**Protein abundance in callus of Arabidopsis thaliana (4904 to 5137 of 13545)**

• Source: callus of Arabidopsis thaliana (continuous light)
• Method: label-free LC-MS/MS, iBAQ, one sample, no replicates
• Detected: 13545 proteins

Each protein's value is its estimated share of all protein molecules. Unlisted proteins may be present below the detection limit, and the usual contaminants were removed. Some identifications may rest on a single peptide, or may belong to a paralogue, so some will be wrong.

4904. At3g59480, Probable fructokinase-4 [Q9M1B9] [17 ppm]
4905. TPR2 [AT1G04130] [17 ppm]
4906. ICR3, Interactor of constitutive active ROPs 3 [Q9LSS5] [17 ppm]
4907. CIPK8, CBL-interacting serine/threonine-protein kinase 8 [Q9STV4] [17 ppm]
4908. THO5B, THO complex subunit 5B [F4K4J0] [17 ppm]
4909. OVA4, Tryptophan--tRNA ligase, chloroplastic/mitochondrial [Q8RXE9] [17 ppm]
4910. At4g36010, Pathogenesis-related thaumatin superfamily protein [AT4G36010] [17 ppm]
4911. PRDA1, Protein PEP-RELATED DEVELOPMENT ARRESTED 1, chloroplastic [Q1H5E9] [17 ppm]
4912. MPK7, Mitogen-activated protein kinase 7 [Q39027] [17 ppm]
4913. SRK2I, Serine/threonine-protein kinase SRK2I [Q39193] [17 ppm]
4914. At5g53045, At5g53043 [AT5G53045] [17 ppm]
4915. At2g05250, Uncharacterized protein At2g05250 [AT2G05250] [17 ppm]
4916. At3g02510, Regulator of chromosome condensation (RCC1) family protein [AT3G02510] [17 ppm]
4917. At2g02160, Zinc finger CCCH domain-containing protein 17 [Q9ZUM0] [17 ppm]
4918. At3g46100, Histidine--tRNA ligase, chloroplastic/mitochondrial [O82413] [17 ppm]
4919. At2g26470, Uncharacterized protein At2g26470 [AT2G26470] [17 ppm]
4920. At3g03560, Uncharacterized protein [AT3G03560] [17 ppm]
4921. BPM4, BTB/POZ and MATH domain-containing protein 4 [Q9SRV1] [17 ppm]
4922. GGAT2, Glutamate--glyoxylate aminotransferase 2 [Q9S7E9] [17 ppm]
4923. CID3, Polyadenylate-binding protein-interacting protein 3 [Q8L793] [17 ppm]
4924. PCMP-E80, Pentatricopeptide repeat-containing protein At3g28660 [Q9LJI9] [17 ppm]
4925. JMJ25, Lysine-specific demethylase JMJ25 [Q9SSE9] [17 ppm]
4926. ERDJ2B, DnaJ protein ERDJ2B [F4JIN3] [17 ppm]
4927. At4g24730, Manganese-dependent ADP-ribose/CDP-alcohol diphosphatase [Q9SB68] [17 ppm]
4928. At1g44960, SNARE associated Golgi protein family [AT1G44960] [17 ppm]
4929. At5g26760, Putative RNA polymerase II subunit B1 CTD phosphatase RPAP2 homolog [F4K1B1] [17 ppm]
4930. At3g24570, Peroxisomal membrane 22 kDa (Mpv17/PMP22) family protein [AT3G24570] [17 ppm]
4931. MNS2, Mannosyl-oligosaccharide 1,2-alpha-mannosidase MNS2 [Q8H116] [17 ppm]
4932. APY3, Probable apyrase 3 [Q9XI62] [17 ppm]
4933. At1g56423, Uncharacterized protein [AT1G56423] [17 ppm]
4934. NHL2, NDR1/HIN1-like protein 2 [Q9SRN1] [17 ppm]
4935. UXS4, UDP-glucuronic acid decarboxylase 4 [Q8S8T4] [17 ppm]
4936. At5g51130, Probable RNA methyltransferase At5g51130 [Q6NPC9] [17 ppm]
4937. At1g05720, Selenoprotein F [AT1G05720] [17 ppm]
4938. ATRPC14 [AT2G29540] [17 ppm]
4939. AHL26, AT-hook motif nuclear-localized protein 26 [Q9SZ70] [17 ppm]
4940. At1g77840, Probable eukaryotic translation initiation factor 5-2 [Q9S825] [17 ppm]
4941. DPL1, Sphingosine-1-phosphate lyase [Q9C509] [17 ppm]
4942. EXPA10, Expansin-A10 [Q9LDR9] [17 ppm]
4943. KAS, 3-oxoacyl-[acyl-carrier-protein] synthase, mitochondrial [Q8L3X9] [17 ppm]
4944. GIF1, GRF1-interacting factor 1 [Q8L8A5] [17 ppm]
4945. CDKF-1, Cyclin-dependent kinase F-1 [O80345] [17 ppm]
4946. At1g23960, UPF0725 protein At1g23960 [Q8RXM6] [17 ppm]
4947. CPK10, Calcium-dependent protein kinase 10 [Q9M9V8] [17 ppm]
4948. MTA, N(6)-adenosine-methyltransferase MT-A70-like [O82486] [17 ppm]
4949. CCaP1, Cytosolic calcium-binding protein 1 [Q9SXE9] [17 ppm]
4950. UPL1, E3 ubiquitin-protein ligase UPL1 [Q8GY23] [17 ppm]
4951. ENDO3, Endonuclease 3 [Q8LDW6] [17 ppm]
4952. NAP1, Protein NAP1 [Q5S2C4] [17 ppm]
4953. NCA1, Protein NCA1 [Q9M2V1] [17 ppm]
4954. At2g36930, Expressed protein [AT2G36930] [17 ppm]
4955. At2g43720, FAM136A-like protein (DUF842) [AT2G43720] [17 ppm]
4956. At4g33180, Alpha/beta-Hydrolases superfamily protein [AT4G33180] [17 ppm]
4957. At3g47610, (thale cress) hypothetical protein [AT3G47610] [17 ppm]
4958. PEX5, Peroxisome biogenesis protein 5 [Q9FMA3] [17 ppm]
4959. ENGASE2, Cytosolic endo-beta-N-acetylglucosaminidase 2 [Q9SRL4] [17 ppm]
4960. VPS24-1, Vacuolar protein sorting-associated protein 24 homolog 1 [Q9FFB3] [17 ppm]
4961. At5g17760, AAA-ATPase At5g17760 [Q9FN75] [17 ppm]
4962. RUG3, RCC1 domain-containing protein RUG3, mitochondrial [Q9FJG9] [17 ppm]
4963. AP3M, AP-3 complex subunit mu [F4I562] [17 ppm]
4964. At3g07170, AT3G07170 protein [AT3G07170] [17 ppm]
4965. PAH1, Phosphatidate phosphatase PAH1 [Q9SF47] [17 ppm]
4966. NPY5, Phototropic-responsive NPH3 family protein NPY5 [Q0WL52] [17 ppm]
4967. APC8, Anaphase-promoting complex subunit 8 [Q9STS3] [17 ppm]
4968. At1g23280, Protein MAK16 homolog [AT1G23280] [17 ppm]
4969. At1g64390, Endoglucanase 6 [Q42059] [17 ppm]
4970. ARGAH2, Arginase 2, chloroplastic/mitochondrial [Q9ZPF5] [17 ppm]
4971. MIP3, Sec1 family domain-containing protein MIP3 [F4IP69] [17 ppm]
4972. At1g11090, (thale cress) hypothetical protein [AT1G11090] [17 ppm]
4973. At1g14170, F7A19.25 protein [AT1G14170] [17 ppm]
4974. MAG5, Protein transport protein SEC16A homolog [Q9FGK9] [17 ppm]
4975. At2g04865, Protein MAIN-LIKE 2 [F4IFD0] [17 ppm]
4976. TMN4, Transmembrane 9 superfamily member 4 [Q9FHT4] [17 ppm]
4977. ARP5, Actin-related protein 5 [Q940Z2] [17 ppm]
4978. At1g35220, FAM91 carboxy-terminus protein [AT1G35220] [17 ppm]
4979. At1g24095, T23E23.25 [AT1G24095] [17 ppm]
4980. PMEI7, Pectinesterase inhibitor 7 [Q9SB37] [17 ppm]
4981. NPF7.2, Protein NRT1/ PTR FAMILY 7.2 [Q8GXN2] [17 ppm]
4982. At1g67325, RanBP2-type zinc finger protein At1g67325 [Q8GZ43] [17 ppm]
4983. At2g42230, TBCC domain-containing protein 1 [AT2G42230] [17 ppm]
4984. At1g72960, Protein ROOT HAIR DEFECTIVE 3 homolog 1 [Q9SSN0] [16 ppm]
4985. NUDT26, Nudix hydrolase 26, chloroplastic [Q9CAF2] [16 ppm]
4986. ASK10, Shaggy-related protein kinase kappa [Q39019] [16 ppm]
4987. GLO4, Peroxisomal (S)-2-hydroxyacid oxidase GLO4 [Q9LJH5] [16 ppm]
4988. At4g31860, Probable protein phosphatase 2C 60 [Q9SZ53] [16 ppm]
4989. GGCT2;3, Gamma-glutamylcyclotransferase 2-3 [Q84QC1] [16 ppm]
4990. At2g41900, Zinc finger CCCH domain-containing protein 30 [P93755] [16 ppm]
4991. At4g31440, Transcriptional regulator of RNA polII, SAGA, subunit [AT4G31440] [16 ppm]
4992. CAMTA5, Calmodulin-binding transcription activator 5 [O23463] [16 ppm]
4993. VPS39, Vacuolar sorting protein 39 [Q8L5Y0] [16 ppm]
4994. EYA, Protein phosphatase EYA [O82162] [16 ppm]
4995. RPL3A, Large ribosomal subunit protein uL3c [Q9SKX4] [16 ppm]
4996. AGT3, Alanine--glyoxylate aminotransferase 2 homolog 2, mitochondrial [Q94AL9] [16 ppm]
4997. ANN4, Annexin D4 [Q9ZVJ6] [16 ppm]
4998. GATB, Glutamyl-tRNA(Gln) amidotransferase subunit B, chloroplastic/mitochondrial [Q9FV81] [16 ppm]
4999. GPT [AT2G41490] [16 ppm]
5000. At4g37330, Cytochrome P450 like protein [AT4G37330] [16 ppm]
5001. ESD4, Ubiquitin-like-specific protease ESD4 [Q94F30] [16 ppm]
5002. At1g72175, E3 ubiquitin-protein ligase RNF170-like protein (DUF 1232) [AT1G72175] [16 ppm]
5003. AGM1, Arabinogalactan O-methyltransferase 1 [Q9C7F9] [16 ppm]
5004. At1g52320, Kinesin-like protein [AT1G52320] [16 ppm]
5005. AL6, PHD finger protein ALFIN-LIKE 6 [Q8S8M9] [16 ppm]
5006. At5g09270, (thale cress) hypothetical protein [AT5G09270] [16 ppm]
5007. PDF1A, Peptide deformylase 1A, chloroplastic/mitochondrial [Q9FV53] [16 ppm]
5008. AT5G40660 [16 ppm]
5009. CKL12, Casein kinase 1-like protein 12 [Q8VYK9] [16 ppm]
5010. At4g23730, glucose-6-phosphate 1-epimerase [AT4G23730] [16 ppm]
5011. OFUT1, O-fucosyltransferase 1 [Q8W486] [16 ppm]
5012. At2g04940, Phospholipid scramblase [AT2G04940] [16 ppm]
5013. At3g59630, 2-(3-amino-3-carboxypropyl)histidine synthase subunit 2 [AT3G59630] [16 ppm]
5014. APY1, Apyrase 1 [Q9SQG2] [16 ppm]
5015. At1g61065, 1,3-beta-glucan synthase component (DUF1218) [AT1G61065] [16 ppm]
5016. APL3, Glucose-1-phosphate adenylyltransferase large subunit 3, chloroplastic [P55231] [16 ppm]
5017. SBTI1.1, Subtilisin-like protease SBT1.1 [Q84WS0] [16 ppm]
5018. KIN11, SNF1-related protein kinase catalytic subunit alpha KIN11 [P92958] [16 ppm]
5019. EMB260 [AT1G24340] [16 ppm]
5020. At2g34740, Probable protein phosphatase 2C 28 [O64583] [16 ppm]
5021. At1g21400, 2-oxoisovalerate dehydrogenase subunit alpha 1, mitochondrial [Q9LPL5] [16 ppm]
5022. DMS3, Protein DEFECTIVE IN MERISTEM SILENCING 3 [Q94A79] [16 ppm]
5023. LCKB2, Sphingoid long-chain bases kinase 2, mitochondrial [O82359] [16 ppm]
5024. AT5G42090 [16 ppm]
5025. ECA3, Calcium-transporting ATPase 3, endoplasmic reticulum-type [Q9SY55] [16 ppm]
5026. At1g16520, (thale cress) hypothetical protein [AT1G16520] [16 ppm]
5027. CKL11, Casein kinase 1-like protein 11 [Q39050] [16 ppm]
5028. At1g32730, Electron carrier/iron ion-binding protein [AT1G32730] [16 ppm]
5029. ARP6, Actin-related protein 6 [Q8LGE3] [16 ppm]
5030. MBD1, Methyl-CpG-binding domain-containing protein 1 [Q5XEN5] [16 ppm]
5031. ULP2B, Probable ubiquitin-like-specific protease 2B [Q8L7S0] [16 ppm]
5032. At2g22795, Uncharacterized protein [AT2G22795] [16 ppm]
5033. At5g65180, AT5G65180 protein [AT5G65180] [16 ppm]
5034. At5g43720, rRNA-processing protein EFG1 [AT5G43720] [16 ppm]
5035. At5g58200, Phosphoesterase [AT5G58200] [16 ppm]
5036. UGT73B1, UDP-glycosyltransferase 73B1 [Q8VZE9] [16 ppm]
5037. PRA1F4, PRA1 family protein F4 [Q9LIC7] [16 ppm]
5038. At1g29030, Apoptosis inhibitory protein 5 (API5) [AT1G29030] [16 ppm]
5039. At1g79740, F20B17.17 [AT1G79740] [16 ppm]
5040. BGLU11, Beta-glucosidase 11 [B3H5Q1] [16 ppm]
5041. THY-2, Bifunctional dihydrofolate reductase-thymidylate synthase 2 [Q05763] [16 ppm]
5042. MIK2, MDIS1-interacting receptor like kinase 2 [Q8VZG8] [16 ppm]
5043. At5g14150, DUF642 domain-containing protein [AT5G14150] [16 ppm]
5044. ADS1, Delta-9 acyl-lipid desaturase 1 [O65797] [16 ppm]
5045. PRFB2, Peptide chain release factor PrfB2, chloroplastic [F4I532] [16 ppm]
5046. MED16, Mediator of RNA polymerase II transcription subunit 16 [F4JGZ1] [16 ppm]
5047. UGT71B5, UDP-glycosyltransferase 71B5 [O23382] [16 ppm]
5048. At4g19610, Nucleotide/nucleic acid binding protein [AT4G19610] [16 ppm]
5049. CHIB1, Acidic endochitinase [P19172] [16 ppm]
5050. At2g28680, Cupin type-1 domain-containing protein [AT2G28680] [16 ppm]
5051. ERF113, Ethylene-responsive transcription factor ERF113 [Q9LYU3] [16 ppm]
5052. At5g38000, Zinc-binding dehydrogenase family protein [AT5G38000] [16 ppm]
5053. At5g25080, Nuclear nucleic acid-binding protein C1D [AT5G25080] [16 ppm]
5054. CIPK12, CBL-interacting serine/threonine-protein kinase 12 [Q9SN43] [16 ppm]
5055. HY2, Phytochromobilin:ferredoxin oxidoreductase, chloroplastic [Q9SR43] [16 ppm]
5056. At5g48970, Mitochondrial thiamine diphosphate carrier 2 [Q9FI73] [16 ppm]
5057. RGLG2, E3 ubiquitin-protein ligase RGLG2 [Q9LY87] [16 ppm]
5058. At5g11910, Alpha/beta-Hydrolases superfamily protein [AT5G11910] [16 ppm]
5059. PLIM2A, LIM domain-containing protein PLIM2a [O80839] [16 ppm]
5060. AT5G46950 [16 ppm]
5061. RPT6B, 26S proteasome regulatory subunit 8 homolog B [Q94BQ2] [16 ppm]
5062. At4g29240, Cell wall hydroxyproline-rich glycoprotein [AT4G29240] [16 ppm]
5063. SPY, Probable UDP-N-acetylglucosamine--peptide N-acetylglucosaminyltransferase SPINDLY [Q96301] [16 ppm]
5064. At4g17650, (thale cress) hypothetical protein [AT4G17650] [16 ppm]
5065. PDP2, PWWP domain-containing protein 2 [Q9SF36] [16 ppm]
5066. HPCA1, Leucine-rich repeat receptor protein kinase HPCA1 [Q8GZ99] [16 ppm]
5067. AAE1, Butanoate--CoA ligase AAE1 [F4HUK6] [16 ppm]
5068. VSR7, Vacuolar-sorting receptor 7 [Q8L7E3] [16 ppm]
5069. IREH1, Probable serine/threonine protein kinase IREH1 [F4J6F6] [16 ppm]
5070. AT1G77420 [16 ppm]
5071. PTC52, Protochlorophyllide-dependent translocon component 52, chloroplastic [Q8W496] [16 ppm]
5072. NAA25, N-terminal acetyltransferase B complex auxiliary subunit NAA25 [F4KEY9] [16 ppm]
5073. PP2A5, Serine/threonine-protein phosphatase PP2A-5 catalytic subunit [O04951] [16 ppm]
5074. At1g03210, Uncharacterized protein [AT1G03210] [16 ppm]
5075. PSI3, Protein PSK SIMULATOR 3 [P0DO24] [16 ppm]
5076. FACT, Fatty alcohol:caffeoyl-CoA acyltransferase [Q9FFQ7] [16 ppm]
5077. SCPL11, Serine carboxypeptidase-like 11 [Q2V465] [16 ppm]
5078. MBD2, Methyl-CpG-binding domain-containing protein 2 [Q8LA53] [16 ppm]
5079. DGK7, Diacylglycerol kinase 7 [F4JQ95] [16 ppm]
5080. NRPD2, DNA-directed RNA polymerases IV and V subunit 2 [Q9LK40] [16 ppm]
5081. AT4G14000 [16 ppm]
5082. PLC1, Phosphoinositide phospholipase C 1 [Q39032] [16 ppm]
5083. At1g65560, Zinc-binding dehydrogenase family protein [AT1G65560] [16 ppm]
5084. ALF4, Aberrant root formation protein 4 [Q84VX3] [16 ppm]
5085. RH17, DEAD-box ATP-dependent RNA helicase 17 [Q7XJN0] [16 ppm]
5086. GK3, Guanylate kinase 3, chloroplastic [Q94JM2] [16 ppm]
5087. THAL, Protein THALLO [Q8L3P4] [16 ppm]
5088. At4g01590, DNA-directed RNA polymerase III subunit [AT4G01590] [16 ppm]
5089. RBOHD, Respiratory burst oxidase homolog protein D [Q9FIJ0] [16 ppm]
5090. SMP2, Pre-mRNA-splicing factor SLU7-B [O23174] [16 ppm]
5091. CYP72A14, Cytochrome P450 72A14 [Q9LUC6] [16 ppm]
5092. RH39, DEAD-box ATP-dependent RNA helicase 39 [Q56X76] [16 ppm]
5093. NUDT16, Nudix hydrolase 16, mitochondrial [Q9LHK1] [16 ppm]
5094. At5g55670, (thale cress) hypothetical protein [AT5G55670] [16 ppm]
5095. At4g17370, Oxidoreductase family protein [AT4G17370] [16 ppm]
5096. At5g06590, Uncharacterized protein [AT5G06590] [16 ppm]
5097. At3g10030, UMP kinase [AT3G10030] [16 ppm]
5098. rpl14, Large ribosomal subunit protein uL14c [P56792] [16 ppm]
5099. At1g29660, GDSL esterase/lipase At1g29660 [Q9C7N5] [16 ppm]
5100. At3g18640, Zinc finger CCCH domain-containing protein 38 [Q9LIH5] [16 ppm]
5101. At1g80720, At1g80720 [AT1G80720] [16 ppm]
5102. MOS1, Protein MODIFIER OF SNC1 1 [Q9SB63] [16 ppm]
5103. TAP46, PP2A regulatory subunit TAP46 [Q8LDQ4] [16 ppm]
5104. BZIP29, bZIP transcription factor 29 [Q8H1F0] [16 ppm]
5105. NIH, DExH-box ATP-dependent RNA helicase DExH2 [F4IDQ6] [16 ppm]
5106. SGT1A, Protein SGT1 homolog A [Q9SUR9] [16 ppm]
5107. RABG3D, Ras-related protein RABG3d [Q9C820] [16 ppm]
5108. At4g09340, Uncharacterized protein AT4g09340 [AT4G09340] [16 ppm]
5109. MORF4, Multiple organellar RNA editing factor 4, mitochondrial [O48582] [16 ppm]
5110. At5g50150, AT5G50150 protein [AT5G50150] [16 ppm]
5111. SRK2C, Serine/threonine-protein kinase SRK2C [Q9M9E9] [16 ppm]
5112. AT5G59840 [15 ppm]
5113. CPP1, Protein CHAPERONE-LIKE PROTEIN OF POR1, chloroplastic [Q9FN50] [15 ppm]
5114. At1g74640, Alpha/beta-Hydrolases superfamily protein [AT1G74640] [15 ppm]
5115. At1g70180, Sterile alpha motif (SAM) domain-containing protein [AT1G70180] [15 ppm]
5116. GGPPS1, Heterodimeric geranylgeranyl pyrophosphate synthase large subunit 1, chloroplastic [P34802] [15 ppm]
5117. At4g38040, AT4G38040 protein [AT4G38040] [15 ppm]
5118. RH18, DEAD-box ATP-dependent RNA helicase 18 [Q9FLB0] [15 ppm]
5119. CSI1, Protein CELLULOSE SYNTHASE INTERACTIVE 1 [F4IIM1] [15 ppm]
5120. SAMC1, S-adenosylmethionine carrier 1, chloroplastic/mitochondrial [Q94AG6] [15 ppm]
5121. At1g09480, NAD(P)-binding Rossmann-fold superfamily protein [AT1G09480] [15 ppm]
5122. At2g34357, ARM repeat superfamily protein [AT2G34357] [15 ppm]
5123. BRR2C, DExH-box ATP-dependent RNA helicase DExH14 [Q9FNQ1] [15 ppm]
5124. At4g23420, NAD(P)-binding Rossmann-fold superfamily protein [AT4G23420] [15 ppm]
5125. ADT4, Arogenate dehydratase 4, chloroplastic [O22241] [15 ppm]
5126. HMA1, Probable cadmium/zinc-transporting ATPase HMA1, chloroplastic [Q9M3H5] [15 ppm]
5127. MAP2A, Methionine aminopeptidase 2A [Q9FV49] [15 ppm]
5128. MFDR, NADPH:adrenodoxin oxidoreductase, mitochondrial [Q8W3L1] [15 ppm]
5129. MCD1, Protein MULTIPLE CHLOROPLAST DIVISION SITE 1 [Q8GWA7] [15 ppm]
5130. RGI5, LRR receptor-like serine/threonine-protein kinase RGI5 [C0LGF5] [15 ppm]
5131. At1g33810, Uncharacterized protein [AT1G33810] [15 ppm]
5132. CXE13, Probable carboxylesterase 13 [Q9SMM9] [15 ppm]
5133. At5g12120, (thale cress) hypothetical protein [AT5G12120] [15 ppm]
5134. RPS25D, Small ribosomal subunit protein eS25x [Q8GYL5] [15 ppm]
5135. PEX11A, Peroxisomal membrane protein 11A [Q9FZF1] [15 ppm]
5136. At1g56140, Probable LRR receptor-like serine/threonine-protein kinase At1g56140 [C0LGH3] [15 ppm]
5137. At3g50370, Uncharacterized protein [AT3G50370] [15 ppm]